== Butanone ==

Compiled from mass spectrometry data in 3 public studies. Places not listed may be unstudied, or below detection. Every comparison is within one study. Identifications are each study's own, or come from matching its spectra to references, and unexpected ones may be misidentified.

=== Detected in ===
feces (Homo sapiens): 1 study
cheese (Ovis aries with Penicillium roqueforti): 1 study
fruiting body (Tuber magnatum): 1 study